Title: Lipid mediators in mouse bronchoalveolar lavage fluid 3 days after influenza A X31 infection versus mock

C57BL/6 mice received 200,000 PFU of influenza A X31 intranasally, and bronchoalveolar lavage fluid was collected 3 days later. X31 is a reassortant with A/Aichi/2/68 (H3N2) haemagglutinin and neuraminidase on a PR8 backbone. The comparison is with mock-infected mice lavaged at day 18. Lipid mediators were measured by targeted LC-MS/MS with isotope-dilution quantitation.

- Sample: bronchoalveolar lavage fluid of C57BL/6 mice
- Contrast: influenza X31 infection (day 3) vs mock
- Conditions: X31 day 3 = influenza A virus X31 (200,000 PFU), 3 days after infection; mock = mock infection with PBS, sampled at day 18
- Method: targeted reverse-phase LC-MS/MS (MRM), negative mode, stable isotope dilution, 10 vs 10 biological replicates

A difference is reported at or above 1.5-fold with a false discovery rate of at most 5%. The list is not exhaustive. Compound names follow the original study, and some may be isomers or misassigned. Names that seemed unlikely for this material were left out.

Of 47 compounds compared, 7 were higher and 4 lower in “X31 day 3” than in “mock”.

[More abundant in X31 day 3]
- Adrenic acid [12×, q=3e-10]
- Prostaglandin E2 [4.8×, q=0.001]
- Arachidonic acid [4.1×, q=3e-05]
- 15-HETrE [2.6×, q=0.009]
- 11-HETE [2.5×, q=0.006]
- 19,20-DiHDPA [2.3×, q=0.02]
- Prostaglandin F2alpha [2.1×, q=0.02]

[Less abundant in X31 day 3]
- LTB4 [7.9×, q=0.0006]
- 12,13-DiHOME [2.6×, q=0.01]
- tetranor-12R-HETE [2.4×, q=0.05]
- 9,10-DiHOME [2.1×, q=0.01]

The free fatty acids adrenic acid and arachidonic acid rise, together with cyclooxygenase products (PGE2, PGF2alpha, 11-HETE). This fits release of arachidonate from membranes and prostaglandin synthesis early in infection. LTB4 and the linoleate diols 9,10- and 12,13-DiHOME are lower than in mock, and the mock mice were sampled at a single later time point.